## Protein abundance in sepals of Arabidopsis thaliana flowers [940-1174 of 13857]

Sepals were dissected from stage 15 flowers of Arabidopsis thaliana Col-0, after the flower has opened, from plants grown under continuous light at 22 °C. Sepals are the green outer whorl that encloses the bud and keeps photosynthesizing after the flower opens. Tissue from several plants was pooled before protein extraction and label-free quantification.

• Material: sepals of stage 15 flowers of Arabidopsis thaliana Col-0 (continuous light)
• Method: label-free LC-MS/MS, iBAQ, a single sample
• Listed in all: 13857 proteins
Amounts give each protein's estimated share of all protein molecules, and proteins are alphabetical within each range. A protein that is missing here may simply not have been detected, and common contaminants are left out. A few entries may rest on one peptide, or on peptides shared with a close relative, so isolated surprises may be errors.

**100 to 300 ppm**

| gene name | accession | name |
| --- | --- | --- |
| AAE11 | Q9C8D4 | Butyrate--CoA ligase AAE11, peroxisomal |
| AATP1 | Q39002 | ADP,ATP carrier protein 1, chloroplastic |
| ACLA-3 | O80526 | ATP-citrate synthase alpha chain protein 3 |
| AGT2 | Q940M2 | Alanine--glyoxylate aminotransferase 2 homolog 1, mitochondrial |
| AHA6 | Q9SH76 | ATPase 6, plasma membrane-type |
| AKR4C10 | Q84TF0 | Aldo-keto reductase family 4 member C10 |
| ALDH6B2 | Q0WM29 | Methylmalonate-semialdehyde dehydrogenase [acylating], mitochondrial |
| AMI1 | Q9FR37 | Amidase 1 |
| AMY3 | Q94A41 | Alpha-amylase 3, chloroplastic |
| APA3 | Q9XEC4 | Aspartic proteinase A3 |
| APXS | Q42592 | L-ascorbate peroxidase S, chloroplastic/mitochondrial |
| ARA1 | O23461 | L-arabinokinase |
| At1g01800 | AT1G01800 | NAD(P)-binding Rossmann-fold superfamily protein |
| At1g04170 | AT1G04170 | protein-synthesizing GTPase |
| At1g07440 | P0DKI3 | Tropinone reductase homolog At1g07440 |
| At1g14345 | AT1G14345 | NAD(P)-linked oxidoreductase superfamily protein |
| At1g24360 | P33207 | 3-oxoacyl-[acyl-carrier-protein] reductase, chloroplastic |
| At1g29880 | O23627 | Glycine--tRNA ligase, mitochondrial 1 |
| At1g30630 | Q9SA78 | Coatomer subunit epsilon-1 |
| At1g42960 | AT1G42960 | Inner membrane localized protein |
| At1g51060 | Q9C681 | Probable histone H2A.1 |
| At1g62020 | Q94A40 | Coatomer subunit alpha-1 |
| At1g66430 | Q9C524 | Probable fructokinase-6, chloroplastic |
| At1g68590 | Q9SX22 | Small ribosomal subunit protein cS23z |
| At1g70820 | AT1G70820 | phosphoglucomutase (alpha-D-glucose-1,6-bisphosphate-dependent) |
| At1g73230 | Q9CAT7 | Nascent polypeptide-associated complex subunit beta |
| At2g22230 | AT2G22230 | 3-hydroxyacyl-[acyl-carrier-protein] dehydratase |
| At2g24420 | AT2G24420 | AT2G24420 protein |
| AT2G30200 | AT2G30200 |  |
| At2g35010 | O64764 | Thioredoxin O1, mitochondrial |
| At3g02730 | Q9XFH8 | Thioredoxin F1, chloroplastic |
| At3g07010 | Q9M8Z8 | Probable pectate lyase 8 |
| AT3G07480 | AT3G07480 |  |
| At3g11710 | Q9ZPI1 | Lysine--tRNA ligase, cytoplasmic |
| At3g12260 | Q9LHI0 | NADH dehydrogenase [ubiquinone] 1 alpha subcomplex subunit 6 |
| At3g15020 | Q9LKA3 | Malate dehydrogenase 2, mitochondrial |
| At3g16850 | AT3G16850 | Pectin lyase-like superfamily protein |
| At3g26460 | AT3G26460 | Major latex protein-like |
| At3g26720 | P94078 | Alpha-mannosidase At3g26720 |
| At3g28790 | AT3G28790 | DUF1216 domain-containing protein |
| AT3G47800 | AT3G47800 |  |
| At3g61200 | AT3G61200 | Thioesterase domain-containing protein |
| At3g62120 | Q9M1R2 | Proline--tRNA ligase, cytoplasmic |
| At4g10300 | AT4G10300 | (S)-ureidoglycine aminohydrolase cupin domain-containing protein |
| At4g13200 | Q8LDV3 | Uncharacterized protein At4g13200, chloroplastic |
| At4g16380 | AT4G16380 | Heavy metal transport/detoxification superfamily protein |
| At4g17830 | Q9C5C4 | Acetylornithine deacetylase |
| At4g29480 | AT4G29480 | (thale cress) hypothetical protein |
| At4g31340 | AT4G31340 | Uncharacterized protein At4g31340 |
| At4g34450 | Q0WW26 | Coatomer subunit gamma |
| At4g39970 | Q680K2 | Haloacid dehalogenase-like hydrolase domain-containing protein At4g39970 |
| AT5G03880 | AT5G03880 |  |
| At5g05010 | Q93Y22 | Coatomer subunit delta |
| At5g10770 | Q8S9J6 | Aspartyl protease family protein At5g10770 |
| At5g12110 | Q84WM9 | Elongation factor 1-beta 1 |
| AT5G13420 | AT5G13420 |  |
| At5g35170 | Q8VYL1 | Adenylate kinase 5, chloroplastic |
| At5g42100 | Q9FHX5 | Glucan endo-1,3-beta-glucosidase 10 |
| At5g47190 | Q8RXX5 | Large ribosomal subunit protein bL19cy |
| At5g48900 | Q93WF1 | Probable pectate lyase 20 |
| AT5G60160 | AT5G60160 |  |
| At5g61720 | AT5G61720 | DUF1216 domain-containing protein |
| ATTI3 | O22867 | Defensin-like protein 194 |
| ATX1 | Q94BT9 | Copper transport protein ATX1 |
| BAG7 | Q9LVA0 | BAG family molecular chaperone regulator 7 |
| BAM2 | O65258 | Beta-amylase 2, chloroplastic |
| BAM3 | O23553 | Beta-amylase 3, chloroplastic |
| BCA4 | Q94CE4 | Beta carbonic anhydrase 4 |
| BFRUCT3 | Q43348 | Acid beta-fructofuranosidase 3, vacuolar |
| CAC2 | O04983 | Biotin carboxylase, chloroplastic |
| CAD8 | Q02972 | Cinnamyl alcohol dehydrogenase 8 |
| CCaP1 | Q9SXE9 | Cytosolic calcium-binding protein 1 |
| CCT2 | Q940P8 | T-complex protein 1 subunit beta |
| CCT8 | Q94K05 | T-complex protein 1 subunit theta |
| CHAT | Q9SRQ2 | (Z)-3-hexen-1-ol acetyltransferase |
| CHL | Q9STS7 | Chloroplastic lipocalin |
| CHLI2 | Q5XF33 | Magnesium-chelatase subunit ChlI-2, chloroplastic |
| CLC2 | O04209 | Clathrin light chain 2 |
| CLPB3 | Q9LF37 | Chaperone protein ClpB3, chloroplastic |
| CLPP6 | Q9SAA2 | ATP-dependent Clp protease proteolytic subunit 6, chloroplastic |
| CLPT1 | Q93WL3 | ATP-dependent Clp protease ATP-binding subunit CLPT1, chloroplastic |
| CLPT2 | Q8GW78 | ATP-dependent Clp protease ATP-binding subunit CLPT2, chloroplastic |
| COR15A | Q42512 | Protein COLD-REGULATED 15A, chloroplastic |
| COX5B-1 | Q9LW15 | Cytochrome c oxidase subunit 5b-1, mitochondrial |
| CP31B | Q9FGS0 | RNA-binding protein CP31B, chloroplastic |
| CRSP | Q9LNU1 | CO(2)-response secreted protease |
| CSY2 | Q9LXS6 | Citrate synthase 2, peroxisomal |
| CUT1 | Q9XF43 | 3-ketoacyl-CoA synthase 6 |
| CXE12 | Q9SMN0 | Probable carboxylesterase 12 |
| CYCLASE1 | Q93V74 | Cyclase-like protein 1 |
| CYP19-3 | Q38867 | Peptidyl-prolyl cis-trans isomerase CYP19-3 |
| CYP37 | P82869 | Peptidyl-prolyl cis-trans isomerase CYP37, chloroplastic |
| CYS1 | Q945Q1 | Cysteine proteinase inhibitor 1 |
| DBP | O80837 | Remorin |
| DCD | F4HYF3 | Bifunctional D-cysteine desulfhydrase/1-aminocyclopropane-1-carboxylate deaminase, mitochondrial |
| DHAD | Q9LIR4 | Dihydroxy-acid dehydratase, chloroplastic |
| DIR6 | Q9SUQ8 | Dirigent protein 6 |
| DJ1B | Q9MAH3 | Protein DJ-1 homolog B |
| DJ1D | Q9M8R4 | Protein DJ-1 homolog D |
| DRP1A | P42697 | Phragmoplastin DRP1A |
| DSK2B | Q9SII8 | Ubiquitin domain-containing protein DSK2b |
| DXR | Q9XFS9 | 1-deoxy-D-xylulose 5-phosphate reductoisomerase, chloroplastic |
| ELF5A-3 | Q9C505 | Eukaryotic translation initiation factor 5A-3 |
| EXPA11 | Q9LNU3 | Expansin-A11 |
| FAH | Q8RW90 | Fumarylacetoacetase |
| FAP1 | Q9M1X2 | Fatty-acid-binding protein 1 |
| FD3 | Q9ZQG8 | Ferredoxin-3, chloroplastic |
| FKBP13 | Q9SCY2 | Peptidyl-prolyl cis-trans isomerase FKBP13, chloroplastic |
| FKBP17-2 | Q9LDY5 | Peptidyl-prolyl cis-trans isomerase FKBP17-2, chloroplastic |
| FLA13 | Q9FFH6 | Fasciclin-like arabinogalactan protein 13 |
| FRO1 | Q9FJW4 | NADH dehydrogenase [ubiquinone] iron-sulfur protein 4, mitochondrial |
| FUM2 | Q9FI53 | Fumarate hydratase 2 |
| GAL1 | Q9SEE5 | Galactokinase |
| GDH2 | Q38946 | Glutamate dehydrogenase 2 |
| GGAT2 | Q9S7E9 | Glutamate--glyoxylate aminotransferase 2 |
| GRF3 | P42644 | 14-3-3-like protein GF14 psi |
| GRF9 | Q96299 | 14-3-3-like protein GF14 mu |
| GRXC4 | Q8LFQ6 | Glutaredoxin-C4 |
| GSDA | Q94BU8 | Guanosine deaminase |
| GSH2 | P46416 | Glutathione synthetase, chloroplastic |
| GSL-OH | Q9SKK4 | Probable 2-oxoacid dependent dioxygenase |
| GSTF2 | P46422 | Glutathione S-transferase F2 |
| HEME2 | O22886 | Uroporphyrinogen decarboxylase 2, chloroplastic |
| HEXO1 | A7WM73 | Beta-hexosaminidase 1 |
| HIR2 | Q9CAR7 | Hypersensitive-induced response protein 2 |
| HNL | Q9LFT6 | Alpha-hydroxynitrile lyase |
| HP30-1 | Q9SCK3 | Chloroplastic import inner membrane translocase subunit HP30-1 |
| HP30-2 | Q9FLT9 | Chloroplastic import inner membrane translocase subunit HP30-2 |
| HPR2 | Q9CA90 | Glyoxylate/hydroxypyruvate reductase A HPR2 |
| HSP70-2 | P22954 | Heat shock 70 kDa protein 2 |
| HSP70-7 | Q9LTX9 | Heat shock 70 kDa protein 7, chloroplastic |
| IBI1 | Q9M084 | Aspartate--tRNA ligase 2, cytoplasmic |
| IIL1 | Q94AR8 | 3-isopropylmalate dehydratase large subunit, chloroplastic |
| IMPA1 | Q96321 | Importin subunit alpha-1 |
| IMPA2 | F4JL11 | Importin subunit alpha-2 |
| ISPG | F4K0E8 | 4-hydroxy-3-methylbut-2-en-1-yl diphosphate synthase (ferredoxin), chloroplastic |
| IVD | Q9SWG0 | Isovaleryl-CoA dehydrogenase, mitochondrial |
| JAL23 | O80948 | Jacalin-related lectin 23 |
| LKR/SDH | Q9SMZ4 | Alpha-aminoadipic semialdehyde synthase |
| LYM1 | Q93ZH0 | LysM domain-containing GPI-anchored protein 1 |
| MSR4 | P54150 | Peptide methionine sulfoxide reductase A4, chloroplastic |
| MTHFR2 | O80585 | Methylenetetrahydrofolate reductase (NADH) 2 |
| MVD1 | O23722 | Diphosphomevalonate decarboxylase MVD1, peroxisomal |
| MYH | F4JRF4 | Adenine DNA glycosylase |
| NAD-ME1 | Q9SIU0 | NAD-dependent malic enzyme 1, mitochondrial |
| NAD-ME2 | Q8L7K9 | NAD-dependent malic enzyme 2, mitochondrial |
| NAP1;2 | Q9ZUP3 | Nucleosome assembly protein 1;2 |
| NCL | Q8L636 | Sodium/calcium exchanger NCL |
| NHL3 | Q9FNH6 | NDR1/HIN1-like protein 3 |
| NIFS1 | O49543 | Cysteine desulfurase, mitochondrial |
| NIT2 | P32962 | Nitrilase 2 |
| NLP3 | Q8RUF8 | Omega-amidase, chloroplastic |
| OEP163 | O48528 | Outer envelope pore protein 16-3, chloroplastic/mitochondrial |
| OPR1 | Q8LAH7 | 12-oxophytodienoate reductase 1 |
| OPR3 | Q9FUP0 | 12-oxophytodienoate reductase 3 |
| OST48 | Q944K2 | Dolichyl-diphosphooligosaccharide--protein glycosyltransferase 48 kDa subunit |
| OTC | O50039 | Ornithine transcarbamylase, chloroplastic |
| P5CSA | P54887 | Delta-1-pyrroline-5-carboxylate synthase A |
| P5CSB | P54888 | Delta-1-pyrroline-5-carboxylate synthase B |
| PAA2 | O81147 | Proteasome subunit alpha type-6-B |
| PAE11 | Q9FH82 | Pectin acetylesterase 11 |
| PAP13 | Q8S9M1 | Probable plastid-lipid-associated protein 13, chloroplastic |
| PATL4 | Q94C59 | Patellin-4 |
| PBB1 | O23710 | Proteasome subunit beta type-7-A |
| PBE1 | O23717 | Proteasome subunit beta type-5-A |
| PDCB4 | Q93V72 | PLASMODESMATA CALLOSE-BINDING PROTEIN 4 |
| PDX11 | O80448 | Pyridoxal 5'-phosphate synthase subunit PDX1.1 |
| PEX11D | O80845 | Peroxisomal membrane protein 11D |
| PGIC | P34795 | Glucose-6-phosphate isomerase, cytosolic |
| PGMP | Q9SCY0 | Phosphoglucomutase, chloroplastic |
| PGR5 | Q9SL05 | Protein PROTON GRADIENT REGULATION 5, chloroplastic |
| PIP2-3 | P30302 | Aquaporin PIP2-3 |
| PMDH1 | O82399 | Malate dehydrogenase 1, peroxisomal |
| PMM | O80840 | Phosphomannomutase |
| PNSB2 | Q94AQ8 | Photosynthetic NDH subunit of subcomplex B 2, chloroplastic |
| PNSL4 | Q9SCY3 | Photosynthetic NDH subunit of lumenal location 4, chloroplastic |
| PPC1 | Q9MAH0 | Phosphoenolpyruvate carboxylase 1 |
| PRF4 | Q38904 | Profilin-4 |
| PRXIIC | Q9SRZ4 | Peroxiredoxin-2C |
| PSBR | P27202 | Photosystem II 10 kDa polypeptide, chloroplastic |
| PXG5 | Q9CAB8 | Probable peroxygenase 5 |
| RANBP1A | Q9LMK7 | Ran-binding protein 1 homolog a |
| RICE1 | Q9SF21 | Protein RISC-INTERACTING CLEARING 3'-5' EXORIBONUCLEASE 1 |
| RNS1 | P42813 | Ribonuclease 1 |
| rpl22 | P56795 | Large ribosomal subunit protein uL22c |
| RPL27 | Q9FLN4 | Large ribosomal subunit protein bL27c |
| RPL32B | Q9FHG2 | Large ribosomal subunit protein eL32y |
| RPL36A | O80929 | Large ribosomal subunit protein eL36z |
| RPL7C | P60039 | Large ribosomal subunit protein uL30x |
| RPN10 | P55034 | 26S proteasome non-ATPase regulatory subunit 4 homolog |
| RPN12A | Q9SGW3 | 26S proteasome non-ATPase regulatory subunit 8 homolog A |
| RPN1A | Q9SIV2 | 26S proteasome non-ATPase regulatory subunit 2 homolog A |
| RPN2 | Q93Z16 | Dolichyl-diphosphooligosaccharide--protein glycosyltransferase subunit 2 |
| RPN2A | O48844 | 26S proteasome non-ATPase regulatory subunit 1 homolog A |
| RPN7 | Q93Y35 | 26S proteasome non-ATPase regulatory subunit 6 homolog |
| RPS10B | Q9FFS8 | Small ribosomal subunit protein eS10y |
| RPS11C | P42733 | Small ribosomal subunit protein uS17x |
| RPS16C | Q42340 | Small ribosomal subunit protein uS9x |
| RPS20 | Q9ASV6 | Small ribosomal subunit protein bS20c |
| RPS25E | Q9T029 | Small ribosomal subunit protein eS25w |
| rps5 | P93014 | Small ribosomal subunit protein uS5c |
| RPS9 | Q9XJ27 | Small ribosomal subunit protein uS9c |
| RPT2A | Q9SZD4 | 26S proteasome regulatory subunit 4 homolog A |
| RPT4A | Q9SEI3 | 26S proteasome regulatory subunit 10B homolog A |
| RRF | Q9M1X0 | Ribosome-recycling factor, chloroplastic |
| SAG13 | Q9ZW18 | Senescence-associated protein 13 |
| SBT3.13 | Q8GUK4 | Subtilisin-like protease SBT3.13 |
| SDF2 | Q93ZE8 | Stromal cell-derived factor 2-like protein |
| SDR1 | Q9M2E2 | (+)-neomenthol dehydrogenase |
| sks4 | AT4G22010 |  |
| SKU5 | Q9SU40 | Monocopper oxidase-like protein SKU5 |
| SMT2 | Q39227 | 24-methylenesterol C-methyltransferase 2 |
| STIC2 | O82230 | Nucleoid-associated protein At2g24020, chloroplastic |
| STR1 | O64530 | Thiosulfate/3-mercaptopyruvate sulfurtransferase 1, mitochondrial |
| SYNC1 | Q9SW96 | Asparagine--tRNA ligase, cytoplasmic 1 |
| TIF3F1 | O04202 | Eukaryotic translation initiation factor 3 subunit F |
| TIF3K1 | Q9SZA3 | Eukaryotic translation initiation factor 3 subunit K |
| TIG | Q8S9L5 | Trigger factor-like protein TIG, Chloroplastic |
| TOC75-3 | Q9STE8 | Protein TOC75-3, chloroplastic |
| TPP2 | F4JVN6 | Tripeptidyl-peptidase 2 |
| TPS24 | Q9LRZ6 | Beta-myrcene/(E)-beta-ocimene synthase 2, chloroplastic |
| TRX2 | Q38879 | Thioredoxin H2 |
| TS1 | Q9S7B5 | Threonine synthase 1, chloroplastic |
| UBA1 | P93028 | Ubiquitin-activating enzyme E1 1 |
| UBC2 | P42745 | Ubiquitin-conjugating enzyme E2 2 |
| UCRY | Q94K78 | Cytochrome b-c1 complex subunit 10, mitochondrial |
| UGT88A1 | Q9LK73 | UDP-glycosyltransferase 88A1 |
| UPP | Q9M336 | Uracil phosphoribosyltransferase, chloroplastic |
| VHA-F | Q9ZQX4 | V-type proton ATPase subunit F |
| VPS29 | Q9STT2 | Vacuolar protein sorting-associated protein 29 |
| VSR4 | Q56ZQ3 | Vacuolar-sorting receptor 4 |
| VTE1 | Q94FY7 | Tocopherol cyclase, chloroplastic |
| WIN1 | Q9M8M7 | Acetylornithine aminotransferase, chloroplastic/mitochondrial |
| YCF37 | AT2G23670 |  |
| ZEP | Q9FGC7 | Zeaxanthin epoxidase, chloroplastic |